== High-fat versus standard diet in epididymal fat of NQO1-transgenic male mice ==

These mice carry a rat NQO1 transgene driven by the CMV promoter on a C57BL/6J background. NQO1 is an Nrf2-regulated quinone reductase with antioxidant roles. Adult males were fed a standard or a high-fat diet, and epididymal white fat was profiled by untargeted LC-MS after a 24-hour fast and 3 hours of refeeding.

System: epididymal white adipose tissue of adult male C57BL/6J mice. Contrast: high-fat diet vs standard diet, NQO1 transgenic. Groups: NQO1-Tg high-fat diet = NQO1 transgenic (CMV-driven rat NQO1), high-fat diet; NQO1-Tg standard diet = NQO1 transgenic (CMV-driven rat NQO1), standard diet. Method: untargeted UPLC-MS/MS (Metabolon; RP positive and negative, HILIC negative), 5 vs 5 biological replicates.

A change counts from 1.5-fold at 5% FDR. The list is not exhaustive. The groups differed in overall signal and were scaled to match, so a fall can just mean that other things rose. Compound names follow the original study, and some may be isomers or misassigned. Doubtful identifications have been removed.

Of 520 compounds tested, 11 were higher and 2 lower in “NQO1-Tg high-fat diet” than in “NQO1-Tg standard diet”.

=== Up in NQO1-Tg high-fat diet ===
Lauric acid: 21×, 5/5 agree; FA 12:1: 8.5×, 5/5 agree; Myristic acid: 7.7×, 5/5 agree; MG 14:0: 5.5×, 4/4 agree; FA 14:1: 4.9×, 5/5 agree; Capric acid: 3.9×, 5/5 agree; CAR 6:0;OH: 2.8×, 5/5 agree; 3-Hydroxydodecanoic acid: 2.5×, 5/5 agree; 3-Hydroxydecanoic acid: 2.5×, 5/5 agree; CAR 4:0;OH: 2.3×, 5/5 agree; 2-Hydroxyglutaric acid: 2.3×, 5/5 agree.

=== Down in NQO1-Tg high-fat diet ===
CMP-N-acetylneuraminic acid: 9.1×, 3/3 agree; Trimethylamine N-oxide: 9.1×, 5/5 agree.

The rises concentrate in medium-chain and C14 fatty acids (capric, lauric, myristic, and monounsaturated C12 and C14 forms), MG 14:0, 3-hydroxy fatty acids and hydroxyacylcarnitines. These species are intermediates or substrates of fatty acid oxidation. Trimethylamine N-oxide and CMP-N-acetylneuraminic acid both fall about ninefold.